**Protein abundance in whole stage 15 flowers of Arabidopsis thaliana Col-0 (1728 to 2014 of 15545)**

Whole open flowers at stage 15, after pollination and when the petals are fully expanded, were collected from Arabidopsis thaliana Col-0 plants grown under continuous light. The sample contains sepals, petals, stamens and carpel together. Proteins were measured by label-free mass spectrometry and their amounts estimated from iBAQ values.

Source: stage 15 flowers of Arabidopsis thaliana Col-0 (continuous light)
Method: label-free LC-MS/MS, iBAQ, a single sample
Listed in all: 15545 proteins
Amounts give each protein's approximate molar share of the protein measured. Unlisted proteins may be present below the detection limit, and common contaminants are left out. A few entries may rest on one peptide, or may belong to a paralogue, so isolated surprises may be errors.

LIR1 – Light-regulated protein 1, chloroplastic — 110 ppm
At5g15110 – Probable pectate lyase 19 — 110 ppm
At4g24780 – Probable pectate lyase 18 — 110 ppm
P2 – NADP-dependent alkenal double bond reductase P2 — 110 ppm
PABN1 – Polyadenylate-binding protein 1 — 110 ppm
AT4G29520 — 110 ppm
SBT3.14 – Subtilisin-like protease SBT3.14 — 110 ppm
GSTU5 – Glutathione S-transferase U5 — 110 ppm
SBT4.15 – Subtilisin-like protease SBT4.15 — 110 ppm
At5g17000 – 2-alkenal reductase [NAD(P)(+)] — 110 ppm
PGMP – Phosphoglucomutase, chloroplastic — 110 ppm
At1g41830 – AT1G41830 protein — 110 ppm
BASS2 – Sodium/pyruvate cotransporter BASS2, chloroplastic — 110 ppm
IVD – Isovaleryl-CoA dehydrogenase, mitochondrial — 110 ppm
RLP29 – Receptor like protein 29 — 110 ppm
HAG2 – Histone acetyltransferase type B catalytic subunit — 110 ppm
FDH – 3-ketoacyl-CoA synthase 10 — 110 ppm
At1g15415 – F9L1.37 — 110 ppm
PXM16 – Insulin-degrading enzyme-like 1, peroxisomal — 110 ppm
RKL1 – Probable inactive receptor kinase At1g48480 — 110 ppm
ACLB-1 – ATP-citrate synthase beta chain protein 1 — 110 ppm
At1g29850 – Uncharacterized protein — 110 ppm
AMY3 – Alpha-amylase 3, chloroplastic — 110 ppm
At5g51830 – Probable fructokinase-7 — 110 ppm
GLT1 – Glutamate synthase 1 [NADH], chloroplastic — 110 ppm
SFR2 – Galactolipid galactosyltransferase SFR2, chloroplastic — 110 ppm
CGS1 – Cystathionine gamma-synthase 1, chloroplastic — 110 ppm
RPS3C – Small ribosomal subunit protein uS3x — 110 ppm
HMGB3 – High mobility group B protein 3 — 110 ppm
emb2734 — 110 ppm
TL17 – Thylakoid lumenal 17.4 kDa protein, chloroplastic — 110 ppm
At3g01520 – Universal stress protein A-like protein — 110 ppm
At1g47710 – Serpin-ZX — 110 ppm
RPS20 – Small ribosomal subunit protein bS20c — 110 ppm
HP30-1 – Chloroplastic import inner membrane translocase subunit HP30-1 — 110 ppm
GLYK – D-glycerate 3-kinase, chloroplastic — 110 ppm
At5g66420 – AT5g66420/K1F13_7 — 110 ppm
CYP96A15 – Alkane hydroxylase MAH1 — 110 ppm
At1g79010 – NADH dehydrogenase [ubiquinone] iron-sulfur protein 8-A, mitochondrial — 110 ppm
ARAC5 – Rac-like GTP-binding protein ARAC5 — 110 ppm
At3g60450 – Phosphoglycerate mutase family protein — 110 ppm
FAX2 – Protein FATTY ACID EXPORT 2, chloroplastic — 110 ppm
At5g54750 – Trafficking protein particle complex subunit — 110 ppm
CDI – Protein CDI — 110 ppm
FTSZ2-2 – Cell division protein FtsZ homolog 2-2, chloroplastic — 100 ppm
At1g30350 – Probable pectate lyase 4 — 100 ppm
SKD1 – Protein SUPPRESSOR OF K(+) TRANSPORT GROWTH DEFECT 1 — 100 ppm
SQD1 – UDP-sulfoquinovose synthase, chloroplastic — 100 ppm
PVA12 – Vesicle-associated protein 1-2 — 100 ppm
RPA2A – Replication protein A 32 kDa subunit A — 100 ppm
At4g08520 – Coatomer subunit zeta-3 — 100 ppm
At5g08160 – non-specific serine/threonine protein kinase — 100 ppm
SR34A – Serine/arginine-rich splicing factor SR34A — 100 ppm
At2g20870 – Putative cell wall protein — 100 ppm
At1g50380 – Prolyl endopeptidase — 100 ppm
ARF3 – ADP-ribosylation factor 3 — 100 ppm
ACT11 – Actin-11 — 100 ppm
PRP8A – Pre-mRNA-processing-splicing factor 8A — 100 ppm
NTRC – NADPH-dependent thioredoxin reductase 3 — 100 ppm
At3g60340 – Palmitoyl-protein thioesterase 1 — 100 ppm
MSI2 – WD-40 repeat-containing protein MSI2 — 100 ppm
GLP10 – Germin-like protein subfamily 2 member 4 — 100 ppm
At2g35040 – MGS-like domain-containing protein — 100 ppm
ECH2 – Enoyl-CoA hydratase 2, peroxisomal — 100 ppm
MBS2 – Protein METHYLENE BLUE SENSITIVITY 2 — 100 ppm
At3g51070 – Probable methyltransferase PMT27 — 100 ppm
At1g18270 – Ketose-bisphosphate aldolase class-II family protein — 100 ppm
At1g11930 – Pyridoxal phosphate homeostasis protein — 100 ppm
FLA10 – Fasciclin-like arabinogalactan protein 10 — 100 ppm
AT5G36210 — 100 ppm
DRG1 – Developmentally-regulated G-protein 1 — 100 ppm
CRT3 – Calreticulin-3 — 100 ppm
GRXS17 – Monothiol glutaredoxin-S17 — 100 ppm
HEMB1 – Delta-aminolevulinic acid dehydratase 1, chloroplastic — 100 ppm
CBC2 – Serine/threonine-protein kinase 52 — 100 ppm
SMD1A – Small nuclear ribonucleoprotein SmD1a — 100 ppm
UGT79B3 – UDP-glycosyltransferase 79B3 — 100 ppm
NDB2 – External alternative NAD(P)H-ubiquinone oxidoreductase B2, mitochondrial — 100 ppm
At1g75680 – Endoglucanase 10 — 100 ppm
ALPHAC-AD – AP-2 complex subunit alpha-2 — 100 ppm
PDIL1-3 – Protein disulfide isomerase-like 1-3 — 100 ppm
At1g80480 – CobW C-terminal domain-containing protein — 100 ppm
SCPL42 – Serine carboxypeptidase-like 42 — 100 ppm
RABA2C – Ras-related protein RABA2c — 100 ppm
UGT74B1 – UDP-glycosyltransferase 74B1 — 100 ppm
PRA1B2 – PRA1 family protein B2 — 100 ppm
PME44 – Probable pectinesterase/pectinesterase inhibitor 44 — 100 ppm
At4g10440 – Probable methyltransferase PMT17 — 100 ppm
FTSZ2-1 – Cell division protein FtsZ homolog 2-1, chloroplastic — 100 ppm
FTSH5 – ATP-dependent zinc metalloprotease FTSH 5, chloroplastic — 100 ppm
At5g64460 – Phosphoglycerate mutase-like protein 1 — 100 ppm
ATP4 – ATP synthase protein MI25 — 100 ppm
CYCLASE2 – Cyclase-like protein 2 — 100 ppm
At3g59840 – Allyl alcohol dehydrogenase-like protein — 100 ppm
At1g43190 – Polypyrimidine tract-binding protein homolog 3 — 100 ppm
At1g58430 – GDSL esterase/lipase At1g58430 — 100 ppm
SS1 – Starch synthase 1, chloroplastic/amyloplastic — 100 ppm
At1g69510 – cAMP-regulated phosphoprotein 19-related protein — 100 ppm
FTSZ1 – Cell division protein FtsZ homolog 1, chloroplastic — 100 ppm
PMD2 – Peroxisomal and mitochondrial division factor 2 — 100 ppm
ABCC14 – ABC transporter C family member 14 — 100 ppm
At1g60080 – Ribosomal RNA-processing protein 43 — 100 ppm
EIF4E1 – Eukaryotic translation initiation factor 4E-1 — 100 ppm
HMT-2 – Homocysteine S-methyltransferase 2 — 100 ppm
PCS1 – Glutathione gamma-glutamylcysteinyltransferase 1 — 100 ppm
At4g27585 – Band 7 domain-containing protein — 100 ppm
DDB1A – DNA damage-binding protein 1a — 100 ppm
PP2AA1 – Serine/threonine-protein phosphatase 2A 65 kDa regulatory subunit A alpha isoform — 100 ppm
TIC40 – Protein TIC 40, chloroplastic — 100 ppm
STR11 – Rhodanese-like domain-containing protein 11, chloroplastic — 100 ppm
RPL24 – Large ribosomal subunit protein uL24c — 100 ppm
DPE1 – 4-alpha-glucanotransferase DPE1, chloroplastic/amyloplastic — 100 ppm
TOC34 – Translocase of chloroplast 34, chloroplastic — 100 ppm
At2g44920 – Thylakoid lumenal 15 kDa protein 1, chloroplastic — 100 ppm
P5CSA – Delta-1-pyrroline-5-carboxylate synthase A — 100 ppm
KIN2 – Stress-induced protein KIN2 — 100 ppm
STIC2 – Nucleoid-associated protein At2g24020, chloroplastic — 99 ppm
MPH1 – Protein MAINTENANCE OF PSII UNDER HIGH LIGHT 1 — 99 ppm
APXT – L-ascorbate peroxidase T, chloroplastic — 99 ppm
RPL9D – Large ribosomal subunit protein uL6x — 99 ppm
DWF5 – 7-dehydrocholesterol reductase — 99 ppm
At5g53140 – Probable protein phosphatase 2C 76 — 99 ppm
At1g76965 – Uncharacterized protein — 99 ppm
MSR1 – Protein MANNAN SYNTHESIS-RELATED 1 — 99 ppm
EMB2731 – ER membrane protein complex subunit 8/9 homolog — 99 ppm
AT5G43960 — 99 ppm
MRF3 – MA3 DOMAIN-CONTAINING TRANSLATION REGULATORY FACTOR 3 — 99 ppm
At3g14560 – AT3g14560/MIE1_6 — 99 ppm
At1g19500 – Uncharacterized protein — 99 ppm
At5g19860 – Uncharacterized protein — 98 ppm
At1g73620 – Pathogenesis-related thaumatin superfamily protein — 98 ppm
At1g71840 – Transducin family protein / WD-40 repeat family protein — 98 ppm
FAP1 – Fatty-acid-binding protein 1 — 98 ppm
CPN60B2 – Chaperonin 60 subunit beta 2, chloroplastic — 98 ppm
RANBP1B – Ran-binding protein 1 homolog b — 98 ppm
TOM20-2 – Mitochondrial import receptor subunit TOM20-2 — 98 ppm
PRP39-1 – Pre-mRNA-processing factor 39-1 — 98 ppm
GRP17 – Tapetal oleosin GRP-17 — 98 ppm
LA1 – La protein 1 — 97 ppm
GLDH – L-galactono-1,4-lactone dehydrogenase, mitochondrial — 97 ppm
HIR1 – Hypersensitive-induced response protein 1 — 97 ppm
AT4G17100 — 97 ppm
SEC61G2 — 97 ppm
At5g26692 – Membrane lipoprotein — 97 ppm
PAF2 – Proteasome subunit alpha type-1-B — 97 ppm
At1g76140 – Prolyl endopeptidase — 97 ppm
CHLI1 – Magnesium-chelatase subunit ChlI-1, chloroplastic — 97 ppm
At2g44640 – Expressed protein — 97 ppm
TIM9 – Mitochondrial import inner membrane translocase subunit TIM9 — 97 ppm
At4g12340 – AT4g12340/T4C9_180 — 97 ppm
RH8 – DEAD-box ATP-dependent RNA helicase 8 — 97 ppm
GSTU13 – Glutathione S-transferase U13 — 97 ppm
PSAG – Photosystem I reaction center subunit V, chloroplastic — 97 ppm
At5g17530 – phosphoglucomutase (alpha-D-glucose-1,6-bisphosphate-dependent) — 97 ppm
At4g12870 – Gamma interferon responsive lysosomal thiol (GILT) reductase family protein — 97 ppm
At4g37550 – Acetamidase/Formamidase family protein — 97 ppm
At3g55140 – Pectate lyase — 97 ppm
PDIL1-6 – Protein disulfide isomerase-like 1-6 — 97 ppm
CLPP6 – ATP-dependent Clp protease proteolytic subunit 6, chloroplastic — 97 ppm
HDT2 – Histone deacetylase HDT2 — 96 ppm
CML42 – Calcium-binding protein CML42 — 96 ppm
At1g67350 – At1g67350 — 96 ppm
SKP1A – SKP1-like protein 1A — 96 ppm
LYM2 – LysM domain-containing GPI-anchored protein 2 — 96 ppm
At4g39150 – AT4g39150/T22F8_50 — 96 ppm
VHA-F – V-type proton ATPase subunit F — 96 ppm
BCE2 – Lipoamide acyltransferase component of branched-chain alpha-keto acid dehydrogenase complex, mitochondrial — 96 ppm
AAE13 – Malonate--CoA ligase — 96 ppm
CAD8 – Cinnamyl alcohol dehydrogenase 8 — 96 ppm
ATSEH — 96 ppm
At3g01130 – ATP synthase E chain — 95 ppm
RPL10 – Large ribosomal subunit protein uL10c — 95 ppm
At1g57777 – ECA1 gametogenesis family protein (DUF784) — 95 ppm
BGLU40 – Beta-glucosidase 40 — 95 ppm
RPS9 – Small ribosomal subunit protein uS9c — 95 ppm
GLU2 – Ferredoxin-dependent glutamate synthase 2, chloroplastic — 95 ppm
At1g21900 – Transmembrane emp24 domain-containing protein p24delta5 — 95 ppm
MYH – Adenine DNA glycosylase — 95 ppm
VIP3 – WD repeat-containing protein VIP3 — 95 ppm
ARAC6 – Rac-like GTP-binding protein ARAC6 — 95 ppm
RPS6 – Small ribosomal subunit protein bS6c — 95 ppm
At5g44620 – AT5G44620 protein — 95 ppm
At1g05350 – Ubiquitin-like modifier-activating enzyme 5 — 95 ppm
SAR1B – Small COPII coat GTPase SAR1B — 95 ppm
MORF9 – Multiple organellar RNA editing factor 9, chloroplastic — 95 ppm
AAE11 – Butyrate--CoA ligase AAE11, peroxisomal — 95 ppm
At2g34250 – AT2G34250 protein — 95 ppm
At1g27090 – (thale cress) hypothetical protein — 95 ppm
TIM8 – Mitochondrial import inner membrane translocase subunit TIM8 — 94 ppm
ALY4 – THO complex subunit 4D — 94 ppm
GPAT4 – Glycerol-3-phosphate 2-O-acyltransferase 4 — 94 ppm
PMK – Phosphomevalonate kinase, peroxisomal — 94 ppm
TUBG1 – Tubulin gamma-1 chain — 94 ppm
At5g15320 – ATP synthase E chain — 94 ppm
UBC30 – Ubiquitin-conjugating enzyme E2 30 — 94 ppm
ENO3 – Cytosolic enolase 3 — 94 ppm
CLPP2 – ATP-dependent Clp protease proteolytic subunit 2, mitochondrial — 94 ppm
AKR4C9 – NADPH-dependent aldo-keto reductase, chloroplastic — 94 ppm
At4g23560 – Endoglucanase 20 — 93 ppm
BOB1 – Protein BOBBER 1 — 93 ppm
SEC24B – Protein transport protein SEC24 B — 93 ppm
ACA7 – Putative calcium-transporting ATPase 7, plasma membrane-type — 93 ppm
DEGP2 – Protease Do-like 2, chloroplastic — 93 ppm
RPL17A – Large ribosomal subunit protein uL22z — 93 ppm
XTH9 – Xyloglucan endotransglucosylase/hydrolase protein 9 — 93 ppm
MTACP2 – Acyl carrier protein 2, mitochondrial — 93 ppm
At5g11900 – Translation machinery-associated protein 22 — 93 ppm
STR9 – Rhodanese-like domain-containing protein 9, chloroplastic — 93 ppm
BCA4 – Beta carbonic anhydrase 4 — 93 ppm
TIM10 – Mitochondrial import inner membrane translocase subunit TIM10 — 93 ppm
At3g62820 – Pectinesterase inhibitor domain-containing protein — 93 ppm
PIP2-4 – Probable aquaporin PIP2-4 — 93 ppm
GIF2 – GRF1-interacting factor 2 — 93 ppm
SUMO2 – Small ubiquitin-related modifier 2 — 93 ppm
RPS31 – Small ribosomal subunit protein bTHXc — 93 ppm
At5g19370 – Rhodanese-like/PpiC domain-containing protein 12, chloroplastic — 93 ppm
TRX4 – Thioredoxin H4 — 92 ppm
LTA3 – Dihydrolipoyllysine-residue acetyltransferase component 1 of pyruvate dehydrogenase complex, mitochondrial — 92 ppm
VPS53 – Vacuolar protein sorting-associated protein 53 A — 92 ppm
OVA9 – Glutamine--tRNA ligase, cytoplasmic — 92 ppm
RPL31B – Large ribosomal subunit protein eL31y — 92 ppm
RACK1B – Small ribosomal subunit protein RACK1y — 92 ppm
At3g15280 – (thale cress) hypothetical protein — 92 ppm
SOT16 – Cytosolic sulfotransferase 16 — 92 ppm
VHA-B2 – V-type proton ATPase subunit B2 — 92 ppm
PGIP1 – Polygalacturonase inhibitor 1 — 92 ppm
LACS2 – Long chain acyl-CoA synthetase 2 — 92 ppm
AT1G20225 — 92 ppm
PURA1 – Transcription factor Pur-alpha 1 — 92 ppm
EULS3 – Ricin B-like lectin EULS3 — 91 ppm
VPS26B – Vacuolar protein sorting-associated protein 26B — 91 ppm
OASC – Cysteine synthase, mitochondrial — 91 ppm
LPR1 – Multicopper oxidase LPR1 — 91 ppm
SMD3B – Small nuclear ribonucleoprotein SmD3b — 91 ppm
At3g12130 – Zinc finger CCCH domain-containing protein 36 — 91 ppm
VLN3 – Villin-3 — 91 ppm
PAPP5 – Serine/threonine-protein phosphatase 5 — 91 ppm
AAO – L-ascorbate oxidase — 91 ppm
FTIP4 – FT-interacting protein 4 — 91 ppm
AHA3 – ATPase 3, plasma membrane-type — 91 ppm
At5g53850 – Probable bifunctional methylthioribulose-1-phosphate dehydratase/enolase-phosphatase E1 — 90 ppm
At5g28040 – Probable transcription factor At5g28040 — 90 ppm
RLK902 – Probable inactive receptor kinase RLK902 — 90 ppm
At2g18770 – Signal recognition particle receptor subunit beta — 90 ppm
At1g49740 – (thale cress) hypothetical protein — 90 ppm
UGT88A1 – UDP-glycosyltransferase 88A1 — 90 ppm
At1g04430 – Probable methyltransferase PMT8 — 90 ppm
MBD11 – Methyl-CpG-binding domain-containing protein 11 — 90 ppm
CYP18-1 – Peptidyl-prolyl cis-trans isomerase CYP18-1 — 90 ppm
MRSA2 – Peptide methionine sulfoxide reductase A2 — 90 ppm
SLY1 – SEC1 family transport protein SLY1 — 90 ppm
CAD1 – Probable cinnamyl alcohol dehydrogenase 1 — 90 ppm
AT4G12290 — 90 ppm
PAT – Bifunctional aspartate aminotransferase and glutamate/aspartate-prephenate aminotransferase — 90 ppm
DSK2A – Ubiquitin domain-containing protein DSK2a — 90 ppm
At5g36520 – ECA1 gametogenesis related family protein — 90 ppm
At4g08240 – At4g08240 — 90 ppm
PPT1 – Phosphoenolpyruvate/phosphate translocator 1, chloroplastic — 90 ppm
rps7-A – Small ribosomal subunit protein uS7cz/uS7cy — 89 ppm
ALDH3H1 – Aldehyde dehydrogenase family 3 member H1 — 89 ppm
NAP1;3 – Nucleosome assembly protein 1;3 — 89 ppm
FXG1 – Alpha-L-fucosidase 3 — 89 ppm
CATHB3 – Cathepsin B-like protease 3 — 89 ppm
At1g04680 – Probable pectate lyase 1 — 89 ppm
At2g25280 – Protein MEMO1 — 89 ppm
EXL3 – Protein EXORDIUM-like 3 — 89 ppm
ACX2 – Acyl-coenzyme A oxidase 2, peroxisomal — 89 ppm
CLPR3 – ATP-dependent Clp protease proteolytic subunit-related protein 3, chloroplastic — 89 ppm
SEOA – Protein SIEVE ELEMENT OCCLUSION A — 89 ppm
SBE2.2 – 1,4-alpha-glucan-branching enzyme 2-2, chloroplastic/amyloplastic — 89 ppm
At5g49555 – Pyridine nucleotide-disulfide oxidoreductase domain-containing protein 2 — 89 ppm
RPL10AB – Large ribosomal subunit protein uL1y — 89 ppm
At3g16850 – Pectin lyase-like superfamily protein — 89 ppm
At4g12130 – Putative transferase At4g12130, mitochondrial — 89 ppm
At1g68590 – Small ribosomal subunit protein cS23z — 89 ppm
AAE7 – Acetate/butyrate--CoA ligase AAE7, peroxisomal — 89 ppm
PYRD – Dihydroorotate dehydrogenase (quinone), mitochondrial — 89 ppm
CHY1 – 3-hydroxyisobutyryl-CoA hydrolase 1 — 89 ppm
HNL – Alpha-hydroxynitrile lyase — 89 ppm
RABA1E – Ras-related protein RABA1e — 89 ppm
GWD3 – Phosphoglucan, water dikinase, chloroplastic — 88 ppm
AT2G32090 — 88 ppm
At1g07040 – 2-oxoadipate dioxygenase/decarboxylase, chloroplastic — 88 ppm
PATL2 – Patellin-2 — 88 ppm
TGD2 – Protein TRIGALACTOSYLDIACYLGLYCEROL 2, chloroplastic — 88 ppm
AT5G40490 — 88 ppm
U2A' – U2 small nuclear ribonucleoprotein A' — 88 ppm